## Metabolites of the bumblebee (Bombus terrestris) worker brain, positive-mode LC-MS

Worker bumblebees of Bombus terrestris were kept for nine days on pollen and plain sucrose solution. Their brains were then dissected and pooled, 11–14 bees from one colony per sample. Extracts were analysed by untargeted reverse-phase LC-MS/MS in positive ion mode, which favours amines, amino acids, nucleosides and choline compounds.

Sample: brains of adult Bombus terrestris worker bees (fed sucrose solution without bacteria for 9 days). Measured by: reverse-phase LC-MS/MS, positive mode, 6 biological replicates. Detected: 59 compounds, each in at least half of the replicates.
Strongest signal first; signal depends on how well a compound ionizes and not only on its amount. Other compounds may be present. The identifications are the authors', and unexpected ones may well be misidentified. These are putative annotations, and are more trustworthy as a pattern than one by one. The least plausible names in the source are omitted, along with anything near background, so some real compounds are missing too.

1. Proline
2. Adenosine
3. Glutamic acid
4. Glutamine
5. Inosine
6. Valine
7. Alanine
8. MG 18:1
9. Acetylcholine
10. Choline
11. Pantothenic acid
12. Histamine
13. CAR 2:0
14. N-Acetylhistamine
15. Phosphocholine
16. Threonine
17. N-Acetyldopamine
18. 5-Methyluridine
19. Maltose
20. 5'-Methylthioadenosine
21. GABA
22. Lysine
23. Malic acid
24. Spermidine
25. Taurine
26. MG 16:0
27. CAR 18:1
28. Xanthine
29. DOPA
30. 2-Oxoglutaric acid
31. PC 18:1_18:1
32. 1-Methyladenosine
33. Glycerol
34. CMP
35. Carnitine
36. Serine
37. Riboflavin
38. Glutathione disulfide
39. Pyruvic acid
40. CDP-choline
41. IMP
42. Kynurenine
43. Thymidine
44. Allantoin
45. S-Adenosylmethionine
46. Lactic acid
47. CAR 16:1
48. Kynurenic acid
49. PE 18:1_18:1
50. CAR 16:0
51. Deoxyadenosine
52. CAR 18:0
53. Pyridoxal
54. Phosphoenolpyruvic acid
55. CAR 18:2
56. Cystathionine
57. Ala-Ile
58. Phosphoethanolamine
59. Ribose 5-phosphate

Acetylcholine, histamine, GABA and glutamate are all detected; these are major insect neurotransmitters, and histamine is the transmitter of insect photoreceptors. N-acetyldopamine and DOPA reflect catecholamine metabolism. Proline is the most intense signal.